Acylcarnitines in the left ventricle of young chow-fed male C57BL/6J mice

Left ventricles were taken from 4-month-old male C57BL/6J mice kept on standard chow from weaning, with 1 mM sodium chloride in the drinking water as the sodium-matched control for a nitrate supplementation study. Acylcarnitines are fatty acids and other acyl groups esterified to carnitine, the form in which they cross into mitochondria for β-oxidation. Their tissue pattern reflects fatty acid uptake and oxidation. The panel was measured by targeted triple-quadrupole LC-MS/MS against authentic standards.

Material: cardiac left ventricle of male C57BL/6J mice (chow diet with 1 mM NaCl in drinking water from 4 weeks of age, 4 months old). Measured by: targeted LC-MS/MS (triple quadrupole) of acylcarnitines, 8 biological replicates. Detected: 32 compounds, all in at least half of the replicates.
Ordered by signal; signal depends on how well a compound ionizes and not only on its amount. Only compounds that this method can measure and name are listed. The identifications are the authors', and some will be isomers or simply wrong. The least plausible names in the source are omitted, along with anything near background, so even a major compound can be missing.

CAR 2:0
Carnitine
CAR 3:0
CAR 4:0
CAR 16:0
CAR 18:0
CAR 5:0;OH
CAR 18:1
CAR 18:2
CAR 16:0;OH
CAR 14:0
3-Hydroxylinoleoylcarnitine
CAR 18:1;OH
CAR 16:1
CAR 6:0
CAR 14:0;O
CAR 20:2
CAR 8:0
CAR 14:1
CAR 12:0
CAR 18:0;O
CAR 20:1
CAR 5:0
CAR 10:0
CAR 20:4
CAR 5:1
CAR 14:2
CAR 17:0
CAR 15:0
CAR 20:0
CAR 8:1
CAR 10:1

Acetylcarnitine far outweighs every other species, ahead of free carnitine and the short-chain propionyl and butyryl esters. This fits a heart that oxidizes fatty acids and other fuels to acetyl-CoA at a high rate. Among the long-chain species, palmitoyl, stearoyl, oleoyl and linoleoyl carnitine lead, matching the main fatty acids in the diet and the tissue.